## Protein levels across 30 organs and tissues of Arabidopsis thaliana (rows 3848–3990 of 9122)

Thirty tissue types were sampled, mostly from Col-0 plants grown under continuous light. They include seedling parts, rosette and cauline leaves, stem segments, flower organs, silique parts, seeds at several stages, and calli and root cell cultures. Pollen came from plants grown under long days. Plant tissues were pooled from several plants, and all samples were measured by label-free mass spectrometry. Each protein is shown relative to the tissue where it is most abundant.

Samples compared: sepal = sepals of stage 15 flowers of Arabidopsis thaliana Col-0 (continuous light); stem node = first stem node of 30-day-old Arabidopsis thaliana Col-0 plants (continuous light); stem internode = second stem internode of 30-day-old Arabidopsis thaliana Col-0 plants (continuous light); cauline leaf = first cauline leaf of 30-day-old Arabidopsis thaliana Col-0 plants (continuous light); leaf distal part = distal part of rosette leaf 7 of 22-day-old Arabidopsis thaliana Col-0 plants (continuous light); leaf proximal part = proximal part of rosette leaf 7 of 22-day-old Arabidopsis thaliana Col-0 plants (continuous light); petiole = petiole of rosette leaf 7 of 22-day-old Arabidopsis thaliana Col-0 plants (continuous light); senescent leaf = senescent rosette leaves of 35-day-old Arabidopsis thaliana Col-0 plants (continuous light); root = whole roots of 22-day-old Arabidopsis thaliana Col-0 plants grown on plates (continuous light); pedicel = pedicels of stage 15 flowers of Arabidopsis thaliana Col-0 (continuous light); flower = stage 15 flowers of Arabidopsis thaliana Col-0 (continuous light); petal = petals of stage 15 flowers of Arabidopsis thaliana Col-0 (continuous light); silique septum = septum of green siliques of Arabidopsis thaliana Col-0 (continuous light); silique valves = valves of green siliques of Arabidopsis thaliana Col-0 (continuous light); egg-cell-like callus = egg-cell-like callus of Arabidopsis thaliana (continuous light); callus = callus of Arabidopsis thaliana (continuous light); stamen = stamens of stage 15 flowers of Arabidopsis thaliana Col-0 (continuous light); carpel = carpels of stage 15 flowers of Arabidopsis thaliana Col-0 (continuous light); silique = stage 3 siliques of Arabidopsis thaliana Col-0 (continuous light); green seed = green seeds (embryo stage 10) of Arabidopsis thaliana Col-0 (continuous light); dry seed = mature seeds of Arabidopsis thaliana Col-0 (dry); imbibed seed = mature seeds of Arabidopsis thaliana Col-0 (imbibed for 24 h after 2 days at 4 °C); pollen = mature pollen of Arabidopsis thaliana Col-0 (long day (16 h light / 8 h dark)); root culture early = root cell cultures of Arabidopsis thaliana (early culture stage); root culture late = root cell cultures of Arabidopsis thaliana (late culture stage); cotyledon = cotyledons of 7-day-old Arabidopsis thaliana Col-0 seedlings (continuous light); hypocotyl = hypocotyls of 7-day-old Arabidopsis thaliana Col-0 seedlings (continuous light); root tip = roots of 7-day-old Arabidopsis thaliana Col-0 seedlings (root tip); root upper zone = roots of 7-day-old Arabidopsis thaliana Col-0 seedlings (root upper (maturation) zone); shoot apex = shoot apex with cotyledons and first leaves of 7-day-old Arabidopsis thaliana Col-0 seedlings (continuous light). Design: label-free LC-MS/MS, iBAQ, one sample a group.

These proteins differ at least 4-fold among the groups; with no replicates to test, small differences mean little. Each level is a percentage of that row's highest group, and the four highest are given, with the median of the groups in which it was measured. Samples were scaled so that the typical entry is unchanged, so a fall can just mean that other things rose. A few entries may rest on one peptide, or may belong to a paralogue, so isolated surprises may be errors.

  EBP2 Probable rRNA-processing protein EBP2 homolog [Q9LUJ5]; root culture early (100), root culture late (76), callus (34), root tip (31), median of 28 (8)
  LSF1 Phosphoglucan phosphatase LSF1, chloroplastic [F4J117]; senescent leaf (100), cotyledon (93), leaf proximal part (85), cauline leaf (73), median of 30 (26)
  At1g08370 mRNA-decapping enzyme-like protein [Q9SJF3]; imbibed seed (100), dry seed (93), root culture late (61), pollen (59), median of 30 (31)
  AT4G14420; egg-cell-like callus (100), silique (92), carpel (88), pedicel (79), median of 30 (34)
  ARAC9 Rac-like GTP-binding protein ARAC9 [Q9XGU0]; imbibed seed (100), dry seed (3), silique (2), green seed (1), median of 21 (<1)
  PHOT1 Phototropin-1 [O48963]; leaf proximal part (100), cauline leaf (74), cotyledon (73), leaf distal part (68), median of 30 (7)
  At1g17010 2-oxoglutarate (2OG) and Fe(II)-dependent oxygenase superfamily protein [AT1G17010]; dry seed (100), imbibed seed (63), silique valves (2), silique septum (1), median of 21 (<1)
  CYP71A26 Cytochrome P450 71A26 [Q9STK7]; imbibed seed (100), dry seed (62), green seed (12), root (1), median of 28 (<1)
  PRMT10 Protein arginine N-methyltransferase PRMT10 [Q9MAT5]; root culture early (100), callus (66), egg-cell-like callus (54), root tip (45), median of 30 (20)
  PAS2 Very-long-chain (3R)-3-hydroxyacyl-CoA dehydratase PASTICCINO 2 [Q8VZB2]; pedicel (100), root culture early (54), imbibed seed (49), leaf proximal part (46), median of 30 (28)
  At2g22620 rhamnogalacturonan endolyase [AT2G22620]; green seed (100), imbibed seed (9), dry seed (7), silique (7), median of 30 (<1)
  At4g34215 Probable carbohydrate esterase At4g34215 [Q8L9J9]; pollen (100), silique septum (91), stamen (85), petal (78), median of 30 (35)
  At3g23325 Uncharacterized protein At3g23325 [Q9LW64]; egg-cell-like callus (100), root culture early (96), root culture late (78), imbibed seed (60), median of 30 (21)
  RS41 Serine/arginine-rich splicing factor RS41 [P92966]; root culture late (100), egg-cell-like callus (100), root culture early (97), callus (96), median of 30 (45)
  TRM112A Multifunctional methyltransferase subunit TRM112 homolog A [Q8LFJ5]; root culture early (100), egg-cell-like callus (56), root culture late (56), shoot apex (51), median of 30 (22)
  XI-C Myosin-9 [F4HXP9]; pollen (100), stamen (12), flower (2), silique septum (2), median of 29 (<1)
  DEK3 DEK domain-containing chromatin-associated protein 3 [Q9SUA1]; green seed (100), dry seed (95), petal (91), imbibed seed (88), median of 30 (64)
  RNS2 Ribonuclease 2 [P42814]; pollen (100), green seed (86), silique valves (85), sepal (65), median of 30 (21)
  RPP1C Large ribosomal subunit protein P1y [Q8LEQ0]; pollen (100), dry seed (53), root tip (51), root culture early (47), median of 30 (22)
  VLN4 Villin-4 [O65570]; stem internode (100), stem node (98), senescent leaf (70), root upper zone (69), median of 30 (48)
  At1g27530 Ubiquitin-fold modifier-conjugating enzyme 1 [Q9SXC8]; pollen (100), dry seed (76), imbibed seed (72), stem internode (42), median of 30 (24)
  STT3B Dolichyl-diphosphooligosaccharide--protein glycosyltransferase subunit STT3B [Q9FX21]; pollen (100), green seed (59), carpel (41), root upper zone (40), median of 30 (28)
  At1g64110 AT1G64110 protein [AT1G64110]; imbibed seed (100), dry seed (88), callus (13), root culture late (4), median of 30 (<1)
  At4g22360 SWIB complex BAF60b domain-containing protein [AT4G22360]; imbibed seed (100), dry seed (83), callus (46), carpel (36), median of 30 (11)
  At1g22280 Probable protein phosphatase 2C 9 [Q9LME4]; egg-cell-like callus (100), cauline leaf (93), leaf proximal part (90), silique septum (75), median of 30 (39)
  At4g01870 TolB protein-like protein [AT4G01870]; callus (100), root (96), root upper zone (89), silique valves (89), median of 30 (12)
  At2g19400 non-specific serine/threonine protein kinase [AT2G19400]; pollen (100), stamen (21), petal (5), flower (4), median of 30 (2)
  CYSD2 Bifunctional L-3-cyanoalanine synthase/cysteine synthase D2 [Q9SXS7]; cotyledon (100), leaf proximal part (73), cauline leaf (63), senescent leaf (60), median of 30 (24)
  CHY1 3-hydroxyisobutyryl-CoA hydrolase 1 [Q9LKJ1]; pollen (100), green seed (84), silique valves (73), stamen (63), median of 30 (44)
  At4g26210 Copia-like retroelement pol polyprotein [AT4G26210]; pollen (100), root culture early (59), callus (56), root tip (46), median of 30 (24)
  TSB1 Tryptophan synthase beta chain 1, chloroplastic [P14671]; petiole (100), cotyledon (97), root culture late (76), senescent leaf (76), median of 30 (46)
  VHA-c''1 V-type proton ATPase subunit c''1 [Q9SZY7]; root upper zone (100), pollen (83), silique valves (72), leaf distal part (59), median of 30 (39)
  ENODL13 Early nodulin-like protein 13 [Q8LC95]; carpel (100), green seed (93), petal (92), silique (85), median of 29 (48)
  At4g29690 At4g29690 [AT4G29690]; root tip (100), root upper zone (89), root (66), callus (36), median of 27 (<1)
  AIH Agmatine deiminase [Q8GWW7]; pollen (100), root culture early (66), stamen (36), silique (30), median of 30 (14)
  At3g10570 Putative cytochrome p450 [AT3G10570]; petal (100), stamen (53), pedicel (47), flower (31), median of 28 (<1)
  UBC27 Ubiquitin-conjugating enzyme E2 27 [Q9FI61]; root culture early (100), egg-cell-like callus (100), root culture late (52), pollen (49), median of 30 (28)
  MEFG2 Elongation factor G-2, mitochondrial [F4IW10]; root culture early (100), root tip (85), root upper zone (62), callus (50), median of 30 (20)
  FAR3 Fatty acyl-CoA reductase 3 [Q93ZB9]; pedicel (100), silique (40), carpel (19), sepal (10), median of 30 (<1)
  PER31 Peroxidase 31 [Q9LHA7]; cotyledon (100), cauline leaf (89), leaf proximal part (88), silique septum (87), median of 30 (47)
  At3g05190 Branched-chain-amino-acid aminotransferase-like protein 1 [Q8W0Z7]; imbibed seed (100), dry seed (71), green seed (28), pollen (23), median of 30 (5)
  FLU Protein FLUORESCENT IN BLUE LIGHT, chloroplastic [Q940U6]; pedicel (100), cauline leaf (72), leaf distal part (67), cotyledon (66), median of 30 (16)
  NFYB6 Nuclear transcription factor Y subunit B-6 [Q84W66]; green seed (100), dry seed (2), imbibed seed (2), root tip (<1), median of 12 (<1)
  AAK6 Adenylate kinase isoenzyme 6 homolog [Q9FJI1]; root culture early (100), dry seed (67), egg-cell-like callus (57), root culture late (33), median of 30 (16)
  At1g75620 Aldehyde oxidase GLOX [AT1G75620]; silique valves (100), silique septum (31), root tip (5), root upper zone (3), median of 24 (<1)
  DIR19 Dirigent protein 19 [Q9C523]; callus (100), senescent leaf (70), stem node (48), silique septum (44), median of 29 (17)
  At1g52343 Transmembrane protein [AT1G52343]; pollen (100), stamen (17), flower (2), petal (2), median of 10 (<1)
  MCCA Methylcrotonoyl-CoA carboxylase subunit alpha, mitochondrial [Q42523]; imbibed seed (100), dry seed (97), pollen (97), silique valves (72), median of 30 (36)
  PFK7 ATP-dependent 6-phosphofructokinase 7 [Q9C5J7]; pollen (100), root upper zone (58), root (46), stamen (32), median of 30 (15)
  TFCB Tubulin-folding cofactor B [Q67Z52]; stem node (100), egg-cell-like callus (59), root tip (49), root culture early (46), median of 30 (27)
  At3g03320 ASCH domain-containing protein [AT3G03320]; imbibed seed (100), dry seed (62), egg-cell-like callus (19), green seed (14), median of 30 (6)
  At3g09580 (thale cress) hypothetical protein [AT3G09580]; cauline leaf (100), silique valves (90), leaf proximal part (76), leaf distal part (55), median of 30 (8)
  At1g35420 Carboxymethylenebutenolidase homolog [AT1G35420]; cotyledon (100), cauline leaf (83), leaf distal part (74), leaf proximal part (73), median of 30 (15)
  PSRP6 Large ribosomal subunit protein cL38 [Q9FKP0]; leaf proximal part (100), pedicel (95), shoot apex (88), leaf distal part (72), median of 23 (12)
  At1g57770 FAD/NAD(P)-binding oxidoreductase family protein [AT1G57770]; cotyledon (100), silique valves (85), cauline leaf (85), senescent leaf (78), median of 29 (18)
  At1g51915 Cryptdin protein-like protein [AT1G51915]; pollen (100), stamen (8), flower (2), petal (1), median of 5 (2)
  AGD15 Probable ADP-ribosylation factor GTPase-activating protein AGD15 [Q0WQQ1]; pollen (100), stamen (17), stem internode (6), flower (5), median of 27 (<1)
  At4g09970 Transmembrane protein [AT4G09970]; dry seed (100), green seed (11), cotyledon (<1), silique (<1), median of 9 (<1)
  LRX6 Leucine-rich repeat extensin-like protein 6 [Q9LUI1]; callus (100), root (65), root upper zone (57), sepal (39), median of 28 (5)
  GRF5 14-3-3-like protein GF14 upsilon [P42645]; dry seed (100), silique septum (74), pedicel (66), egg-cell-like callus (65), median of 30 (35)
  PGDH3 D-3-phosphoglycerate dehydrogenase 3, chloroplastic [Q9LT69]; cauline leaf (100), cotyledon (99), leaf proximal part (85), silique valves (56), median of 30 (4)
  TPPC Probable trehalose-phosphate phosphatase C [F4I1A6]; cauline leaf (100), silique (<1), carpel (<1), egg-cell-like callus (<1), median of 8 (<1)
  FLAP1 FLUCTUATING-LIGHT-ACCLIMATION protein 1, chloroplastic [Q8RWI0]; cauline leaf (100), leaf proximal part (79), cotyledon (76), leaf distal part (63), median of 30 (13)
  At1g36730 Probable eukaryotic translation initiation factor 5-1 [Q9C8F1]; pollen (100), root culture early (36), dry seed (34), imbibed seed (31), median of 30 (18)
  At1g30910 MOSC domain-containing protein [AT1G30910]; leaf proximal part (100), cotyledon (44), leaf distal part (42), cauline leaf (41), median of 30 (12)
  gpmA2 2,3-bisphosphoglycerate-dependent phosphoglycerate mutase 2 [F4I8M8]; shoot apex (100), egg-cell-like callus (62), pollen (27), root tip (19), median of 29 (4)
  At5g38100 Probable S-adenosylmethionine-dependent methyltransferase At5g38100 [Q9LS10]; dry seed (100), green seed (1), root (<1), root upper zone (<1), median of 9 (<1)
  At1g07080 At1g07080/F10K1_15 [AT1G07080]; silique valves (100), green seed (64), dry seed (53), silique septum (45), median of 30 (25)
  At1g60730 Probable aldo-keto reductase 5 [Q9ASZ9]; callus (100), senescent leaf (98), imbibed seed (55), root culture late (51), median of 30 (12)
  At3g56060 Glucose-methanol-choline oxidoreductase N-terminal domain-containing protein [AT3G56060]; senescent leaf (100), leaf proximal part (72), petal (62), sepal (59), median of 29 (15)
  RLP51 Receptor-like protein 51 [Q9SN38]; petal (100), leaf proximal part (72), silique septum (63), cauline leaf (63), median of 30 (32)
  At5g14285 TLC domain-containing protein At5g14285 [Q8GYK7]; stem internode (100), petiole (48), green seed (10), root culture early (5), median of 29 (2)
  PIP Proline iminopeptidase [P93732]; dry seed (100), imbibed seed (82), cauline leaf (79), cotyledon (77), median of 30 (28)
  TPR1 [AT4G30480]; root (100), egg-cell-like callus (43), stem internode (36), root culture early (29), median of 30 (14)
  At4g26220 Probable caffeoyl-CoA O-methyltransferase At4g26220 [Q9C5D7]; silique valves (100), green seed (99), silique septum (93), root (46), median of 30 (2)
  COX17-2 Cytochrome c oxidase copper chaperone 2 [Q94FT1]; pollen (100), silique valves (27), stamen (19), silique (17), median of 29 (6)
  At4g18900 Transducin/WD40 repeat-like superfamily protein [AT4G18900]; dry seed (100), root culture early (6), imbibed seed (4), pollen (1), median of 16 (<1)
  DXS 1-deoxy-D-xylulose-5-phosphate synthase, chloroplastic [Q38854]; cotyledon (100), shoot apex (82), leaf distal part (82), leaf proximal part (56), median of 29 (8)
  MES16 pFDCC methylesterase MES16 [O23512]; dry seed (100), silique septum (91), silique valves (74), imbibed seed (55), median of 28 (8)
  PAE3 Pectin acetylesterase 3 [O80731]; silique valves (100), silique septum (90), green seed (88), petal (85), median of 30 (40)
  DHAPRD Glycerol-3-phosphate dehydrogenase [NAD(+)] 1, chloroplastic [Q9SCX9]; pollen (100), green seed (65), cotyledon (28), imbibed seed (27), median of 30 (13)
  At4g08240 At4g08240 [AT4G08240]; cauline leaf (100), silique septum (96), sepal (94), silique valves (94), median of 29 (15)
  At1g31160 HINT 2 [AT1G31160]; cauline leaf (100), leaf proximal part (97), silique valves (76), leaf distal part (69), median of 30 (29)
  At3g07460 Transmembrane protein [AT3G07460]; leaf proximal part (100), leaf distal part (90), petiole (73), stamen (72), median of 30 (27)
  At4g36945 PI-PLC X domain-containing protein At5g67130 [AT4G36945]; dry seed (100), silique valves (83), green seed (82), silique septum (72), median of 30 (19)
  CASP Protein CASP [Q9LS42]; pollen (100), green seed (23), dry seed (20), pedicel (19), median of 30 (12)
  At4g28706 PfkB-like carbohydrate kinase family protein [AT4G28706]; silique valves (100), senescent leaf (97), sepal (88), leaf proximal part (80), median of 30 (26)
  At1g30070 Calcyclin-binding protein [AT1G30070]; egg-cell-like callus (100), dry seed (96), root culture early (76), imbibed seed (64), median of 30 (7)
  AKR4C11 Aldo-keto reductase family 4 member C11 [Q9M338]; pollen (100), stamen (30), root culture late (18), root tip (15), median of 30 (9)
  RPL7D Large ribosomal subunit protein uL30w [Q9LHP1]; pollen (100), imbibed seed (63), dry seed (62), green seed (61), median of 30 (26)
  At4g23590 Probable aminotransferase TAT4 [Q8VYP2]; callus (100), root tip (26), root (9), root upper zone (5), median of 24 (<1)
  D14 Strigolactone esterase D14 [Q9SQR3]; egg-cell-like callus (100), cotyledon (44), silique septum (35), cauline leaf (35), median of 30 (15)
  ACT Agmatine coumaroyltransferase [Q9FNP9]; senescent leaf (100), petiole (15), cotyledon (2), dry seed (1), median of 27 (<1)
  At3g04830 ER membrane protein complex subunit 2 [AT3G04830]; silique septum (100), leaf proximal part (77), imbibed seed (68), pedicel (65), median of 30 (25)
  GH3.17 Indole-3-acetic acid-amido synthetase GH3.17 [Q9FZ87]; callus (100), egg-cell-like callus (80), hypocotyl (65), root (53), median of 30 (5)
  At3g10130 Heme-binding-like protein At3g10130, chloroplastic [Q9SR77]; dry seed (100), imbibed seed (98), senescent leaf (69), silique septum (44), median of 30 (10)
  At3g07320 glucan endo-1,3-beta-D-glucosidase [AT3G07320]; root tip (100), dry seed (97), root upper zone (90), root (88), median of 30 (40)
  OPT3 Oligopeptide transporter 3 [O23482]; silique septum (100), leaf proximal part (64), cotyledon (51), silique valves (49), median of 30 (13)
  NRPB3 DNA-directed RNA polymerases II, IV and V subunit 3 [Q39211]; dry seed (100), root culture early (99), callus (95), egg-cell-like callus (84), median of 30 (40)
  CRR6 Protein CHLORORESPIRATORY REDUCTION 6, chloroplastic [O82258]; cotyledon (100), shoot apex (69), cauline leaf (54), leaf distal part (44), median of 27 (3)
  LEA18 Late embryogenesis abundant protein 18 [Q96273]; dry seed (100), imbibed seed (46), flower (<1), carpel (<1)
  BAG4 BAG family molecular chaperone regulator 4 [Q8RX71]; dry seed (100), egg-cell-like callus (71), green seed (61), root culture early (48), median of 30 (23)
  At1g66100 Probable thionin-2.4 [Q9C8D6]; leaf distal part (100), leaf proximal part (98), cotyledon (42), shoot apex (18), median of 7 (18)
  SBT4.14 Subtilisin-like protease SBT4.14 [Q9LLL8]; silique septum (100), stem node (91), stem internode (73), hypocotyl (37), median of 29 (11)
  EXO Protein EXORDIUM [Q9ZPE7]; root culture early (100), silique valves (91), callus (79), sepal (72), median of 30 (18)
  At1g53380 Uncharacterized protein At1g53380 [AT1G53380]; shoot apex (100), root culture early (75), leaf distal part (49), stem node (39), median of 20 (<1)
  CTL1 Chitinase-like protein 1 [Q9MA41]; stem internode (100), stem node (95), leaf proximal part (62), green seed (58), median of 29 (27)
  A3G2XYLT Anthocyanidin 3-O-glucoside 2'''-O-xylosyltransferase [Q9LVW3]; senescent leaf (100), silique (15), petiole (14), root (11), median of 26 (<1)
  At5g49900 Non-lysosomal glucosylceramidase [AT5G49900]; pollen (100), silique septum (63), silique valves (37), stamen (24), median of 30 (9)
  TET15 Tetraspanin-15 [Q1PDI1]; pollen (100), stamen (16), flower (3), petal (2), median of 16 (<1)
  ISA3 Isoamylase 3, chloroplastic [Q9M0S5]; senescent leaf (100), silique valves (92), green seed (88), sepal (68), median of 30 (27)
  JAL4 Jacalin-related lectin 4 [Q9LQ31]; callus (100), root culture early (75), root culture late (73), hypocotyl (69), median of 30 (1)
  GXM3 Glucuronoxylan 4-O-methyltransferase 3 [Q9LQ32]; stem internode (100), stem node (63), root tip (63), silique septum (27), median of 28 (3)
  At5g67150 HXXXD-type acyl-transferase family protein [AT5G67150]; silique septum (100), petiole (54), silique valves (49), stem node (40), median of 30 (17)
  PEX11A Peroxisomal membrane protein 11A [Q9FZF1]; pollen (100), root culture late (33), stamen (32), petal (16), median of 30 (8)
  At4g18340 glucan endo-1,3-beta-D-glucosidase [AT4G18340]; hypocotyl (100), root upper zone (4), root culture late (3), root (1), median of 19 (<1)
  VIP3 WD repeat-containing protein VIP3 [Q9SZQ5]; imbibed seed (100), egg-cell-like callus (94), callus (77), root tip (66), median of 30 (46)
  CYP71B10 Cytochrome P450 71B10 [Q9LVD2]; imbibed seed (100), dry seed (90), green seed (18), pollen (4), median of 22 (<1)
  VHA-E3 V-type proton ATPase subunit E3 [P0CAN7]; silique valves (100), sepal (31), stamen (25), petiole (25), median of 29 (12)
  GFAT1 Glutamine--fructose-6-phosphate aminotransferase [isomerizing] 1 [Q9LIP9]; pollen (100), stamen (18), root culture early (14), egg-cell-like callus (14), median of 30 (4)
  At2g25530 AFG1-like ATPase family protein [AT2G25530]; pollen (100), stamen (39), petal (15), root upper zone (9), median of 30 (4)
  GEBPL GLABROUS1 enhancer-binding protein-like [Q9SB42]; callus (100), root culture late (82), root culture early (49), carpel (39), median of 30 (23)
  PHB4 Prohibitin-4, mitochondrial [Q9LK25]; egg-cell-like callus (100), root tip (28), callus (23), imbibed seed (13), median of 30 (8)
  GPP2 (DL)-glycerol-3-phosphatase 2 [Q8VZP1]; pollen (100), leaf proximal part (76), leaf distal part (55), cotyledon (53), median of 30 (27)
  At1g31850 Probable methyltransferase PMT20 [Q9C6S7]; imbibed seed (100), pedicel (96), silique (50), petiole (46), median of 30 (27)
  PAE2 Proteasome subunit alpha type-5-B [Q42134]; dry seed (100), pollen (58), green seed (56), root tip (51), median of 30 (34)
  NPF8.3 Protein NRT1/ PTR FAMILY 8.3 [P46032]; senescent leaf (100), silique septum (53), root culture late (49), callus (47), median of 30 (28)
  At5g22020 At5g22020 [AT5G22020]; green seed (100), petal (55), root upper zone (36), silique septum (35), median of 30 (13)
  XPO1 Protein EXPORTIN 1A [Q9SMV6]; root culture late (100), egg-cell-like callus (70), dry seed (63), imbibed seed (60), median of 30 (34)
  GHS1 [AT3G27160]; pedicel (100), cotyledon (89), silique (72), shoot apex (68), median of 28 (13)
  MKK5 Mitogen-activated protein kinase kinase 5 [Q8RXG3]; pollen (100), leaf proximal part (44), egg-cell-like callus (31), petal (21), median of 30 (16)
  BGLU42 Beta-glucosidase 42 [Q9FIW4]; dry seed (100), senescent leaf (80), cauline leaf (65), stem node (65), median of 30 (37)
  PPOX2 Protoporphyrinogen oxidase 2, chloroplastic/mitochondrial [Q8S9J1]; senescent leaf (100), leaf proximal part (89), cauline leaf (87), silique septum (85), median of 30 (48)
  At1g27090 (thale cress) hypothetical protein [AT1G27090]; egg-cell-like callus (100), root culture early (77), pollen (65), root tip (63), median of 30 (38)
  PHT2-1 Inorganic phosphate transporter 2-1, chloroplastic [Q38954]; cotyledon (100), leaf proximal part (69), leaf distal part (66), silique septum (56), median of 30 (11)
  ANX1 Receptor-like protein kinase ANXUR1 [Q9SR05]; pollen (100), stamen (12), flower (2), petal (2), median of 25 (<1)
  At4g12870 Gamma interferon responsive lysosomal thiol (GILT) reductase family protein [AT4G12870]; carpel (100), silique (55), flower (42), green seed (18), median of 22 (<1)
  sks15 [AT4G37160]; root tip (100), root (60), root upper zone (31), callus (25), median of 23 (<1)
  At4g37310 Cytochrome P450 like protein [AT4G37310]; silique septum (100), senescent leaf (57), silique valves (52), green seed (38), median of 30 (5)
  At3g13560 Glucan endo-1,3-beta-glucosidase 4 [Q94CD8]; cauline leaf (100), silique valves (98), imbibed seed (90), dry seed (90), median of 30 (57)
  EMB2247 Valine--tRNA ligase, chloroplastic/mitochondrial 2 [F4KE63]; cotyledon (100), shoot apex (86), cauline leaf (78), leaf distal part (73), median of 30 (14)
  At1g12800 Uncharacterized protein At1g12800 [AT1G12800]; cotyledon (100), shoot apex (94), leaf distal part (86), leaf proximal part (62), median of 30 (7)
  At5g01010 Uncharacterized protein At5g01010 [AT5G01010]; pollen (100), root culture late (88), root culture early (56), dry seed (50), median of 30 (30)